## Lipids detected in mouse ear skin by negative-mode reversed-phase LC-MS/MS

Ear skin from 8-week-old male C57BL/6J mice was extracted with a single-phase methanol/chloroform solvent. The extracts were profiled by reversed-phase liquid chromatography with collision-induced dissociation tandem mass spectrometry in negative ion mode. The epidermal permeability barrier depends on specialized ceramides.

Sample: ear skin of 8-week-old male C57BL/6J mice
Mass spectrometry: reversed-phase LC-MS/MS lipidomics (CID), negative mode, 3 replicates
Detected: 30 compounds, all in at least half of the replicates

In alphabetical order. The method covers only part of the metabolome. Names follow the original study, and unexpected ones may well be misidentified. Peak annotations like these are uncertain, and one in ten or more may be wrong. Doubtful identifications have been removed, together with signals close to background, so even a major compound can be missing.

Cer 18:0;O2/18:0
Cer 18:1;O2/16:0;(2OH)
Cer 18:1;O2/26:0
Cer 18:1;O2/32:0;O(FA 18:2)
Cer 18:1;O2/34:0;O(FA 18:2)
Cer 18:1;O2/34:1;O(FA 18:2)
Cer 18:1;O2/36:1;O(FA 18:2)
Hexacosanoic acid
LPC 16:1
LPC 18:0
PC 16:0_16:1
PC 17:0_18:1
PC 18:1_18:1
PC 18:2_18:2
PE 16:1_18:1
PE 18:0_18:1
PE 18:0_22:6
PE 18:1_18:1
PE O-16:1_20:4
PI 16:0_18:1
PI 18:0_18:2
PI 18:0_20:4
PI 18:1_18:2
PS 18:0_18:2
PS 18:0_20:4
SHexCer 36:1;O2
SHexCer 40:1;O2
SHexCer 42:1;O2
SHexCer 42:1;O3
SHexCer 42:2;O2

Ceramides esterified with linoleic acid on an ultra-long omega-hydroxy chain (acylceramides) are detected; these are made by the epidermis and are essential to the skin barrier. Free hexacosanoic acid and the very-long-chain ceramide Cer 18:1;O2/26:0 fit the same theme.